## Urinary metabolites in rats after 6 weeks of cigarette smoke exposure versus unexposed controls, HILIC positive ion mode

Sprague-Dawley rats were exposed daily for 45 minutes to the smoke of 15 cigarettes for 6 weeks as a model of developing chronic obstructive pulmonary disease, and their urine was compared with that of unexposed rats at the same time point. Polar metabolites were profiled by untargeted hydrophilic-interaction LC-MS in positive ion mode. Cotinine and trans-3'-hydroxycotinine are the main nicotine metabolites and serve as urinary markers of smoke exposure.

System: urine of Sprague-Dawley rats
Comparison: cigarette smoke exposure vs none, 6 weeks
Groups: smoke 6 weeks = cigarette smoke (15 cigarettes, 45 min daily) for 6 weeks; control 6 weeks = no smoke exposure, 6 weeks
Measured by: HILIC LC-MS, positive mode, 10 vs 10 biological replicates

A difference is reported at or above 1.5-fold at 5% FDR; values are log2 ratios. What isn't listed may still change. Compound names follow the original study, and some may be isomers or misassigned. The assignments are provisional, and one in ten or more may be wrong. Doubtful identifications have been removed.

Of 92 compounds tested, 3 were higher and none lower in “smoke 6 weeks” than in “control 6 weeks”.

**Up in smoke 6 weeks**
molecule,log2_fold_change
Hydroxycotinine,+4.7
Cotinine,+2.1
Nornicotine,+1.5

At this time point the nicotine metabolites hydroxycotinine, cotinine and nornicotine separate the groups, and hydroxycotinine shows by far the largest rise.